Metabolites of the bumblebee (Bombus terrestris) worker brain, negative-mode LC-MS

Brains were dissected from adult Bombus terrestris workers that had been kept for nine days on pollen and plain sucrose solution, without any added gut bacteria. Each sample pooled the brains of 11–14 bees from a single colony. Extracts were profiled by untargeted reverse-phase LC-MS/MS in negative ion mode, which favours acids, nucleotides and anionic lipids.

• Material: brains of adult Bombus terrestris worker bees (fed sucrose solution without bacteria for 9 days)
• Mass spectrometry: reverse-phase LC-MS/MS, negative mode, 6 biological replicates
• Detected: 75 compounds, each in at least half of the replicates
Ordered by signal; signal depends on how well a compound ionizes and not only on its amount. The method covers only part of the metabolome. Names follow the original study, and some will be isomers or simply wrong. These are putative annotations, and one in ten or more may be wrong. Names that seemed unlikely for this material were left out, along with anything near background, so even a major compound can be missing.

• Hypoxanthine
• Malic acid
• Stearic acid
• Taurine
• Trehalose
• Aspartic acid
• Citric acid
• Gluconic acid
• Glutamine
• Arginine
• Tyrosine
• GABA
• LPE 18:3
• alpha-Linolenic acid
• Proline
• LPE 18:0
• Threonine
• LPI 18:1
• Guanosine
• Uracil
• LPS 18:1
• LPS 18:0
• LPE 18:2
• Ornithine
• LPC 18:2
• N-Acetylalanine
• gamma-Glu-Tyr
• UMP
• LPC 18:1
• Cytidine
• LPG 18:1
• Uric acid
• Pentadecanoic acid
• LPI 18:0
• GMP
• LPG 16:0
• 4-Acetamidobutanoic acid
• LPI 16:0
• Glycerol 3-phosphate
• S-Adenosylhomocysteine
• Histidine
• Asp-Glu
• UDP-N-acetylglucosamine
• LPI 18:2
• ADP
• Asparagine
• Thr-Leu
• LPE 16:1
• FAD
• Serine
• UDP-glucuronic acid
• AMP
• Sedoheptulose 7-phosphate
• Uridine
• cAMP
• Pro-Leu
• UDP
• Glycerophosphocholine
• FMN
• UDP-galactose
• PE 18:0_18:3
• Pseudouridine
• Coenzyme A
• LPA 18:1
• Hydroxykynurenine
• PA 18:1_18:1
• PA 16:0_18:1
• Asp-Phe
• UTP
• NAD+
• 3,4-Dihydroxyphenylacetic acid
• Ala-Leu
• Riboflavin
• LPC 16:0
• LPA 16:1

Hypoxanthine, malic acid and stearic acid lead the list, followed by taurine, and trehalose, the main circulating sugar of insects, ranks high too. GABA and a broad set of lysophospholipids with C18 chains (LPE, LPI, LPS, LPC) are also detected.